Selected metabolites in human blood plasma from patients with liver cancer or cirrhosis, by GC-quadrupole MS

Blood plasma was collected from adults recruited at a hospital in Egypt who had either hepatocellular carcinoma or liver cirrhosis, the main risk condition from which this cancer arises. Metabolites were extracted, chemically derivatized with methoxyamine and a silylating reagent so they would vaporize, and analysed by gas chromatography with a single-quadrupole mass spectrometer. The study's aim was to find blood markers that tell the cancer apart from cirrhosis alone.

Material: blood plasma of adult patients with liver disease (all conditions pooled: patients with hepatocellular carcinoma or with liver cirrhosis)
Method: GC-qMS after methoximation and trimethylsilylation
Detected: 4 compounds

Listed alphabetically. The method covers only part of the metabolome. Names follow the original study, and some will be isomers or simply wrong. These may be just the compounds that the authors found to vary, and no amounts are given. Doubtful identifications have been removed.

Citric acid
Glutamic acid
Lactic acid
Valine

This is a short list of named compounds, not a full inventory of plasma. It covers central energy-metabolism intermediates (citric and lactic acid) and amino acids (glutamic acid, valine), all of which are routinely detected in plasma by this method.